# SM 43:1;O2

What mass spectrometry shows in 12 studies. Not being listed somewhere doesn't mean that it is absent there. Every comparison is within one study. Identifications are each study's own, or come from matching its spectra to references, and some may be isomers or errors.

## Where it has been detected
blood plasma (Homo sapiens) [3 studies]
blood serum (Homo sapiens) [2 studies]
whole organism (Caenorhabditis elegans) [1 study]
skeletal muscle (Homo sapiens) [1 study]
breast milk (Homo sapiens) [1 study]
blood serum (Mus musculus) [1 study]
heart (Mus musculus) [1 study]
liver (Mus musculus) [1 study]
blood serum (Rattus norvegicus) [1 study]